== 3-Oxocholic acid ==

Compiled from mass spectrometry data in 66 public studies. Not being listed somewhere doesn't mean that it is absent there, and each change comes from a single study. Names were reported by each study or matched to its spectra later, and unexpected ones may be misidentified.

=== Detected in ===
- feces (Homo sapiens): 18 studies
- feces (Mus musculus): 18 studies
- cecal contents (Mus musculus): 11 studies
- blood serum (Mus musculus): 7 studies
- intestinal contents (Mus musculus): 3 studies
- cecal contents (Rattus norvegicus): 3 studies
- feces (Bos taurus): 2 studies
- umbilical cord blood (Homo sapiens): 1 study
- meconium (Homo sapiens): 1 study
- blood serum (Homo sapiens): 1 study
- feces (Mus musculus with Romboutsia ilealis): 1 study
- colon contents (Mus musculus): 1 study
- intestine (Mus musculus): 1 study
- colonic contents (Mus musculus): 1 study
- gut contents (Mus musculus): 1 study
- liver (Mus musculus): 1 study
- blood serum (Rattus norvegicus): 1 study
- intestinal contents (Rattus norvegicus): 1 study

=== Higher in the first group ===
- blood serum of female Sprague-Dawley rats | six-pesticide mixture at ADI (90 days) vs untreated | 2.9× (n=10)
- blood serum of 87-week-old female C57BL/6J mice | calorie restriction (fasted overnight) vs ad libitum feeding (not fasted) | 3.1× (n=8)
- blood serum of 87-week-old female C57BL/6J mice | calorie restriction in two meals (fasted overnight) vs ad libitum feeding (not fasted) | 2.5× (n=8)
- blood serum of 87-week-old female C57BL/6J mice | 4 h time-restricted feeding (fasted overnight) vs ad libitum feeding (not fasted) | 2.6× (n=7)
- cecal contents of C57 mice | DSS-induced colitis vs healthy control | 23× (n=8)
- cecal contents of female C57BL/6N mice | DSS-induced colitis vs normal control | 52× (n=6)
- cecal contents of male C57BL/6J mice | calorie restriction vs chow diet ad libitum (12 weeks) | 2.7× (n=6)
- feces of human infants at risk of allergy | 6 months vs baseline (under 16 weeks), vaginally delivered non-allergic infants | 2.1× (n=39)
- feces of male BALB/c mice | sulfasalazine 500 mg/kg vs vehicle, both with 3% DSS colitis | 3.7× (n=8)

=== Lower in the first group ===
- serum of male C57BL/6 mice | intratracheal LPS (8 h) vs saline | 26× (n=5)
- blood serum of 7-week-old female C57BL/6 mice | Charles River (hyperparasitemia-susceptible) vs Jackson (resistant) vendor mice | 2.2× (n=6)
- cecal contents of male C57BL/6J mice | high-fat diet vs normal chow, both under normal light/dark cycle | 3.4× (n=6)
- cecal contents of female C57BL/6N mice | Lactobacillus xujianguonis HT111-2 vs no treatment, both with DSS colitis | 20× (n=6)
- cecal contents of female C57BL/6N mice | Lactobacillus xujianguonis 06-2 vs no treatment, both with DSS colitis | 8.8× (n=6)
- feces of human infants | cholestatic jaundice vs healthy | 48× (n=16)
- feces of human infants | cholestatic jaundice vs impaired hepatic function | 25× (n=25)